# Metabolites in cultures of the low-light Prochlorococcus marinus strain SS120

SS120 (CCMP1375) is a low-light-adapted Prochlorococcus strain from a recently evolved clade that thrives at depth. Cells were grown under dim continuous blue light in seawater-based medium without added glucose, and pellets were profiled by untargeted liquid chromatography-mass spectrometry. The cultures contained heterotrophic bacteria as well as the cyanobacterium.

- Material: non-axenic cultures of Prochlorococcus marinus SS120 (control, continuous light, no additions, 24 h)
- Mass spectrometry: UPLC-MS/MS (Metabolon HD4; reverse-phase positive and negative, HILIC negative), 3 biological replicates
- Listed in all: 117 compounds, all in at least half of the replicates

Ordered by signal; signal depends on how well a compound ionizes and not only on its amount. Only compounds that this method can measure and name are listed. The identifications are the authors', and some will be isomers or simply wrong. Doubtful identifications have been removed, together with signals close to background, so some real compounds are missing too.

1. Glutamic acid
2. Stearic acid
3. Sucrose
4. Aspartic acid
5. Palmitoleic acid
6. Succinic acid
7. 2,3-Dihydroxyisovaleric acid
8. Carotene diol
9. 2-Isopropylmalic acid
10. Myristic acid
11. Glyceric acid
12. Isoleucine
13. Arginine
14. Leucine
15. Alanine
16. Phenylalanine
17. Lysine
18. Malic acid
19. Valine
20. Citric acid
21. Phosphate
22. Methionine
23. Histidine
24. Threonine
25. PG 16:0_16:1 (tentative)
26. Serine
27. Citrulline
28. Glucose
29. Xanthine
30. AMP
31. Tyrosine
32. 2-Oxoglutaric acid
33. Sedoheptulose 7-phosphate
34. Asparagine
35. Fumaric acid
36. Tryptophan
37. Thymidine
38. Inosine
39. Adenosine
40. Ornithine
41. Uridine
42. Glycerophosphoglycerol
43. Deoxyadenosine
44. Adenine
45. Galactosylglycerol (tentative)
46. Fructose
47. Glycine
48. Deoxyuridine
49. Guanine
50. Deoxycytidine
51. dCMP
52. Nicotinic acid
53. Glutathione
54. Glycerol 3-phosphate
55. Protoporphyrin IX
56. N-Acetylglutamic acid
57. dTMP
58. Agmatine
59. dAMP
60. 5'-Methylthioadenosine
61. N-Acetylglucosamine or N-Acetylgalactosamine
62. Glutathione disulfide
63. Methionine sulfoxide
64. CMP
65. Deoxyguanosine
66. Guanosine
67. S-Adenosylmethionine
68. MG 16:0
69. Diaminopimelic acid
70. Spermidine
71. dGMP
72. dUMP
73. Hypoxanthine
74. Pyroglutamic acid | found in 2 of 3
75. Dihydroxyacetone phosphate
76. 5-Aminolevulinic acid
77. GMP
78. 3-Phosphoglyceric acid
79. LPG 16:0 (tentative)
80. Ketoleucine
81. 3-Methyl-2-oxobutanoic acid
82. 3-Methyl-2-oxovaleric acid
83. Aconitic acid
84. Digalactosylglycerol (tentative)
85. IMP
86. Nicotinic acid mononucleotide
87. Argininosuccinic acid
88. Cytidine
89. UMP | found in 2 of 3
90. Cytosine
91. Nicotinamide
92. Acetyl-CoA
93. NAD+
94. NMN
95. FAD
96. N2-Acetylornithine
97. beta-Carotene
98. Phosphoenolpyruvic acid
99. Carbamoylaspartic acid
100. Dihydroorotic acid
101. S-Adenosylhomocysteine
102. Heme
103. 2-Hydroxyglutaric acid
104. Pyridoxal 5'-phosphate
105. 4-Hydroxyphenylpyruvic acid
106. FMN
107. AICAR
108. Phenylpyruvic acid
109. Xanthosine
110. alpha-Tocopherol | found in 2 of 3
111. UDP-glucose or UDP-galactose | found in 2 of 3
112. Adenylosuccinic acid | found in 2 of 3
113. Thiamine
114. Xanthosine 5'-monophosphate | found in 2 of 3
115. Thiamine monophosphate | found in 2 of 3
116. ADP-ribose | found in 2 of 3
117. Quinolinic acid

Glutamate makes up the largest share, ahead of stearic acid, sucrose and aspartate. The branched-chain amino acid pathway intermediates 2,3-dihydroxyisovaleric acid and 2-isopropylmalic acid rank unusually high here, within the top ten.